## Picolinic acid

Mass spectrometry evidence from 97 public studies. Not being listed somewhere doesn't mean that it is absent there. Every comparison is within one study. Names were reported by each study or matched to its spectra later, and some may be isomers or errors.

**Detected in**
* blood plasma (Homo sapiens) — 14 studies
* feces (Homo sapiens) — 14 studies
* feces (Mus musculus) — 11 studies
* blood serum (Mus musculus) — 10 studies
* blood serum (Homo sapiens) — 9 studies
* liver (Mus musculus) — 6 studies
* urine (Homo sapiens) — 5 studies
* colon contents (Mus musculus) — 3 studies
* blood plasma (Mus musculus) — 3 studies
* cecal contents (Mus musculus) — 2 studies
* cecal content (Rattus norvegicus) — 2 studies
* blood serum (Rattus norvegicus) — 2 studies
* blood serum (Sus scrofa) — 2 studies
* blood serum (Bos grunniens) — 1 study
* rectal contents (Bos taurus) — 1 study
* feces (Bos taurus) — 1 study
* feces (Capra hircus) — 1 study
* feces (Felis catus) — 1 study
* cecal contents (Gallus gallus) — 1 study
* jejunal contents (Gallus gallus) — 1 study
* saliva (Homo sapiens) — 1 study
* bronchoalveolar lavage fluid (Homo sapiens) — 1 study
* patient-derived xenograft tumor (Homo sapiens with Mus musculus) — 1 study
* glioblastoma xenograft (Homo sapiens with Mus musculus) — 1 study
* colon (Macaca fascicularis) — 1 study
* duodenal contents (Mus musculus) — 1 study
* jejunal contents (Mus musculus) — 1 study
* ileal contents (Mus musculus) — 1 study
* brain (Mus musculus) — 1 study
* hepatocellular carcinoma (Mus musculus) — 1 study
* feces (Mus musculus with Saccharomyces boulardii) — 1 study
* gastrocnemius muscle (Mus musculus) — 1 study
* colonic contents (Mus musculus) — 1 study
* kidney (Mus musculus) — 1 study
* placenta (Mus musculus) — 1 study
* fetal serum (Mus musculus) — 1 study
* striatum (Mus musculus) — 1 study
* colonic contents (Ovis aries) — 1 study
* feces (Panthera tigris altaica) — 1 study
* feces (Rattus norvegicus) — 1 study
* compost (microbial community with Agaricus bisporus) — 1 study

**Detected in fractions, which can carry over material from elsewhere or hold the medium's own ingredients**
* cell suspension culture, soluble fraction (Arabidopsis thaliana) — 1 study
* neurovascular unit-on-a-chip, culture medium (Homo sapiens) — 1 study

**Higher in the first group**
* blood serum of 7-week-old female C57BL/6 mice | Charles River (hyperparasitemia-susceptible) vs Jackson (resistant) vendor mice | 1.6-fold (n=6)
* blood serum of 87-week-old female C57BL/6J mice | calorie restriction (fasted overnight) vs ad libitum feeding (not fasted) | 2.2-fold (n=8)
* blood serum of 87-week-old female C57BL/6J mice | calorie restriction in two meals (fasted overnight) vs ad libitum feeding (not fasted) | 2.4-fold (n=8)
* blood serum of 87-week-old female C57BL/6J mice | 4 h time-restricted feeding (fasted overnight) vs ad libitum feeding (not fasted) | 1.7-fold (n=7)
* blood serum of 87-week-old female C57BL/6J mice | 8 h time-restricted feeding (fasted overnight) vs ad libitum feeding (not fasted) | 1.9-fold (n=7)
* human feces | inflammatory bowel disease vs healthy controls | 1.7-fold (n=43)
* liver tissue of mice with MAFLD-associated hepatocellular carcinoma | intermittent fasting vs control | 11-fold (n=5)
* liver of adult male C57BL/6J mice | high-fat diet vs standard diet, NQO1 transgenic | 2-fold (n=5)

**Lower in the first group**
* duodenal contents of male C57BL/6 mice | 30% alcohol (8 weeks) vs no alcohol | 2.3-fold (n=6)

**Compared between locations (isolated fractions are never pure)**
* Mus musculus | colonic vs duodenal contents, control mice | 2-fold higher (n=6)